Serum metabolites in aged female mice on 4-hour time-restricted feeding versus free feeding

Female C57BL/6J mice were kept from 61 weeks of age for 26 weeks on either free access to chow or unlimited chow available only from 8:30 AM to 12:30 PM. This is the light phase, when mice normally rest. The time-restricted mice were fasted overnight before serum collection, while the freely fed mice were not.

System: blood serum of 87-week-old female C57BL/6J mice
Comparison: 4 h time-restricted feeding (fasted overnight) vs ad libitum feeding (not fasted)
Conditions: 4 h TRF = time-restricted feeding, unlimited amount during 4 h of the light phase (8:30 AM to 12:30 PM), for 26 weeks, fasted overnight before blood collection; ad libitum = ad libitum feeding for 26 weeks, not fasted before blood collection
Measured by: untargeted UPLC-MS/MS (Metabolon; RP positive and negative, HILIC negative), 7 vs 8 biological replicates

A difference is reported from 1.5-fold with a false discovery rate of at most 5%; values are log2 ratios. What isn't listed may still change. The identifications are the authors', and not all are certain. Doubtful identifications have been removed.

Of 772 compounds compared, 52 were higher and 28 lower in “4 h TRF” than in “ad libitum”.

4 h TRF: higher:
3-Hydroxybutyrylglycine (tentative)  +3.1, 7/7 agree
2-Butenoylglycine  +3.0, 7/7 agree
3-Hydroxyoctanoylglycine  +2.6, 7/7 agree
Isovalerylglycine  +2.3, 7/7 agree
3-Methylcrotonylglycine  +2.1, 7/7 agree
3-Hydroxybutyric acid  +2.1, 7/7 agree
4-Hydroxybutyric acid  +2.1, 7/7 agree
Hexanoylglycine  +2.0, 7/7 agree
trans-2-Hexenoylglycine  +2.0, 7/7 agree
2-Methylbutyrylglycine  +2.0, 7/7 agree
4-Methylhexanoylglycine  +1.7, 7/7 agree
Butyrylglycine  +1.7, 7/7 agree
Acetoacetic acid  +1.7, 7/7 agree
Capryloylglycine  +1.7, 7/7 agree
3-Hydroxyadipic acid  +1.5, 7/7 agree
Malonic acid  +1.5, 7/7 agree
2-Amino-p-cresol sulfate  +1.5, 7/7 agree
Murideoxycholic acid  +1.5, 7/7 agree
3-Oxocholic acid  +1.4, 5/5 agree
Propionylglycine  +1.3, 7/7 agree
Acetylglycine  +1.2, 7/7 agree
CAR 4:0;OH  +1.2, 7/7 agree
FA 16:1;DC (tentative)  +1.1, 7/7 agree
FA 16:3  +1.1, 7/7 agree
Palmitoleic acid  +1.1, 7/7 agree
Myristic acid  +1.0, 7/7 agree
3-Hydroxystearic acid  +1.0, 7/7 agree
8-Hydroxyoctanoic acid  +1.0, 7/7 agree
Lauric acid  +0.9, 7/7 agree
3-Hydroxysebacic acid  +0.9, 7/7 agree
N1-Acetylspermidine or N8-Acetylspermidine  +0.9, 7/7 agree
Mevalonic acid  +0.9, 7/7 agree
Stearidonic acid  +0.9, 7/7 agree
Isovaleric acid  +0.8, 7/7 agree
3-Hydroxyisobutyric acid  +0.8, 6/6 agree
Decadienedioic acid (tentative)  +0.8, 7/7 agree
16-Hydroxyhexadecanoic acid  +0.8, 7/7 agree
Picolinic acid  +0.7, 7/7 agree
CAR 12:1  +0.7, 7/7 agree
FA 18:3  +0.7, 7/7 agree
3-Hydroxyhexadecanoic acid  +0.7, 7/7 agree
3-Hydroxydodecanoic acid  +0.7, 7/7 agree
Heptadecanedioic acid  +0.7, 7/7 agree
Tetradecadienedioic acid (tentative)  +0.7, 7/7 agree
Octadecenedioic acid  +0.7, 6/7 agree
3-Hydroxyisovaleric acid  +0.7, 7/7 agree
Deoxycholic acid  +0.7, 7/7 agree
3-Hydroxymyristic acid  +0.7, 7/7 agree
FA 10:1  +0.6, 7/7 agree
CAR 16:1 (tentative)  +0.6, 7/7 agree
CAR 16:0;OH  +0.6, 7/7 agree
Octadecanedioic acid  +0.6, 6/7 agree

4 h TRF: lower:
Genistein sulfate (tentative)  -3.6, 7/7 agree
Daidzein sulfate  -2.8, 6/6 agree
Ribose  -1.5, 6/6 agree
Glycitein sulfate  -1.4, 6/7 agree
Salicylic acid  -1.2, 7/7 agree
2-Aminoheptanoic acid  -1.2, 7/7 agree
CAR 22:6 (tentative)  -1.1, 7/7 agree
Corticosterone  -1.1, 7/7 agree
Cer 18:1;O2/18:0 (tentative)  -0.9, 7/7 agree
Hydrocinnamic acid  -0.9, 7/7 agree
Uric acid  -0.8, 7/7 agree
Pyruvic acid  -0.8, 7/7 agree
CAR 22:5 (tentative)  -0.8, 6/6 agree
Glutathione disulfide  -0.8, 7/7 agree
PC 18:0_18:0  -0.7, 6/7 agree
Ergothioneine  -0.7, 7/7 agree
1-Carboxyethyltyrosine  -0.7, 7/7 agree
gamma-Tocopherol or beta-Tocopherol  -0.7, 6/7 agree
Hercynine (tentative)  -0.7, 7/7 agree
Mannitol or Sorbitol  -0.7, 7/7 agree
MG 20:4  -0.7, 7/7 agree
Cer 38:1;O2 (tentative)  -0.6, 7/7 agree
FA 24:6  -0.6, 7/7 agree
PC 18:2_18:2  -0.6, 7/7 agree
Cer 18:1;O2/16:0  -0.6, 7/7 agree
Linoleoyl ethanolamide  -0.6, 7/7 agree
Heme  -0.6, 7/7 agree
Stearoyl ethanolamide  -0.6, 7/7 agree

Ketone bodies and a family of short- and branched-chain acylglycines are higher after time-restricted feeding, pointing to greater fatty acid and amino acid oxidation. Soy isoflavone sulfates are the most reduced compounds, consistent with the freely fed mice having eaten recently. The fasting difference between the groups contributes to these changes.